## Small molecules detected in saliva of adolescents (positive-ion LC-MS)

Saliva was collected from 12–15-year-old schoolchildren who were healthy or had dental caries together with obesity, some also with psychological disorders. Extracts were analysed by untargeted reverse-phase LC-MS in positive-ion mode. The list covers names detected across all groups taken together, with no amounts. Oral bacteria contribute many of the small molecules found in saliva.

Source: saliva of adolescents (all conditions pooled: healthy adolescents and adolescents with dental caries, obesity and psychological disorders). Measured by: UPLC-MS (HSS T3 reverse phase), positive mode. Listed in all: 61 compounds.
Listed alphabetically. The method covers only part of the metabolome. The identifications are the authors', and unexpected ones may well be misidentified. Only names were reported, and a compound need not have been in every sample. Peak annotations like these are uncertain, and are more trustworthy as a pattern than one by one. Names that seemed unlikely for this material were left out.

- Adenine
- Adenosine
- Agmatine
- Ala-Leu
- Ala-Phe
- Ala-Tyr
- Ala-Val
- Arginine
- CAR 2:0
- Citrulline
- Cyclo(Leu-Pro)
- Glucosamine
- Gly-Pro
- Guanosine
- Histamine
- Histidine
- Indole-3-acetic acid
- Leu-Pro
- Lysine
- Methionine
- N,N'-Diacetylcadaverine
- N-Acetylarginine
- N-Acetylglutamic acid
- N-Acetylphenylalanine
- N-Acetylvaline
- N1,N8-Diacetylspermidine
- N6-Acetyllysine
- Ornithine
- pGlu-Tyr
- Phe-Arg
- Phe-Gly
- Phe-Phe
- Phe-Tyr
- Pro-Ala
- Pro-Gly
- Pro-Leu
- Pro-Phe
- Pro-Pro
- Pro-Tyr
- Proline
- Putrescine
- Pyroglutamylproline
- Pyroglutamylvaline
- Ser-Leu
- Spermidine
- Sphingosine
- Thr-Phe
- Thr-Tyr
- Trp-Leu
- Trp-Pro
- Trp-Val
- Tryptophan
- Tyr-Gln
- Tyr-Leu
- Urocanic acid
- Val-Arg
- Val-Leu
- Val-Met
- Val-Phe
- Val-Pro
- Valine

Polyamines and related amines are prominent, including putrescine, spermidine, agmatine, histamine and acetylated forms such as N1,N8-diacetylspermidine and N,N'-diacetylcadaverine. These arise largely from amino-acid decarboxylation by oral bacteria. Many proline-containing dipeptides are also reported, consistent with breakdown of proline-rich salivary proteins.